== Arg-Ile ==

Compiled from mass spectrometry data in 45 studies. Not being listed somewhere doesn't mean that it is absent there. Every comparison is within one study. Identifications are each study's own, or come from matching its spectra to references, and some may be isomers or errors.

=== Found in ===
- feces (Mus musculus) [8 studies]
- feces (Homo sapiens) [4 studies]
- intestinal contents (Mus musculus) [2 studies]
- colon (Mus musculus) [2 studies]
- cecal contents (Mus musculus) [2 studies]
- intestinal contents (Acrossocheilus fasciatus) [1 study]
- fruiting body (Auricularia heimuer) [1 study]
- feces (Bos taurus) [1 study]
- pericarp (Capsicum annuum) [1 study]
- seed (Capsicum annuum) [1 study]
- placenta (Capsicum annuum) [1 study]
- calyx (Capsicum annuum) [1 study]
- fruit stalk (Capsicum annuum) [1 study]
- cultured cells (Chlorella) [1 study]
- sperm (Crassostrea gigas) [1 study]
- jejunal contents (Gallus gallus) [1 study]
- liver (Gallus gallus) [1 study]
- HCT116 cells (Homo sapiens) [1 study]
- diabetic foot ulcer (Homo sapiens with Staphylococcus aureus) [1 study]
- hepatopancreas (Macrobrachium rosenbergii) [1 study]
- cultured cells (Microcystis aeruginosa) [1 study]
- heart left ventricle (Mus musculus) [1 study]
- blood serum (Mus musculus) [1 study]
- colon contents (Mus musculus) [1 study]
- hepatocellular carcinoma (Mus musculus) [1 study]
- colonic contents (Mus musculus) [1 study]
- liver (Mus musculus) [1 study]
- cultured cells (Nostoc sp.) [1 study]
- feces (Ovis aries) [1 study]
- longissimus dorsi muscle (Ovis aries) [1 study]
- mycelium (Penicillium italicum) [1 study]
- feces (Trachemys scripta elegans) [1 study]
- mycelium (Verticillium dahliae) [1 study]
- cultured cells (microbial community) [1 study]

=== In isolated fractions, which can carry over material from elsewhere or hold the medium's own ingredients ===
- culture medium (Escherichia coli) [1 study]
- cultured cells, culture medium (Limosilactobacillus fermentum) [1 study]

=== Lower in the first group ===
- DSS-induced colitis vs healthy [feces of mice]: 2.1× (n=9)
- 24 h fasting vs ad libitum feeding [intestinal contents of male C57BL/6J mice]: 5.2× (n=5)